Metabolite differences between anterior insular and parietal cortex in the crab-eating macaque

Anterior insular cortex was compared with parietal cortex from adult crab-eating macaques (Macaca fascicularis) using untargeted LC-MS of polar tissue extracts on hydrophilic-interaction and reverse-phase columns. The anterior insula is a hub that integrates interoceptive and exteroceptive information and contains von Economo neurons. The parietal cortex is an association area that serves here as a comparison region.

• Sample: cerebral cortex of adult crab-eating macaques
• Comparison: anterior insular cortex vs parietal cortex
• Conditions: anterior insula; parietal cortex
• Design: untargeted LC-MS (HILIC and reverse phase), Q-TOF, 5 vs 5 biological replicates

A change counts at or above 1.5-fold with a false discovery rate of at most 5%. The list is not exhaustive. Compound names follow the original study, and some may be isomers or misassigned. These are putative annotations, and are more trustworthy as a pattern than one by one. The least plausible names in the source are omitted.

Of 247 compounds tested, 14 were higher and 6 lower in “anterior insula” than in “parietal cortex”.

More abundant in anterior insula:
• Phosphoethanolamine	2.1x, 5/5 agree
• Adenine	2.1x, 5/5 agree
• Serotonin	2x, 5/5 agree
• 5-Hydroxyindoleacetic acid	1.9x, 5/5 agree
• Xanthine	1.9x, 5/5 agree
• 3-Methylhistamine	1.7x, 5/5 agree
• LPE 22:5	1.6x, 5/5 agree
• S-Adenosylhomocysteine	1.6x, 5/5 agree
• LPE 20:4	1.6x, 5/5 agree
• Putrescine	1.6x, 5/5 agree
• UDP-N-acetylglucosamine	1.6x, 5/5 agree
• CDP-ethanolamine	1.6x, 5/5 agree
• Glycerophosphocholine	1.5x, 5/5 agree
• Cytosine	1.5x, 5/5 agree

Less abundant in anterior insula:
• Cystathionine	2.1x, 5/5 agree
• Mannose 6-phosphate	2.1x, 5/5 agree
• CAR 5:0	1.9x, 5/5 agree
• CAR 5:1	1.6x, 5/5 agree
• 3-Hydroxyisovaleric acid	1.5x, 5/5 agree
• Glutarylcarnitine (tentative)	1.5x, 5/5 agree

Serotonin and its breakdown product 5-hydroxyindoleacetic acid are both higher in the anterior insula. Several phospholipid head-group intermediates also run higher there, including phosphoethanolamine, CDP-ethanolamine and glycerophosphocholine. Short branched-chain acylcarnitines (CAR 5:0, CAR 5:1) and cystathionine are lower in the insula; the differences are modest and based on untargeted identifications.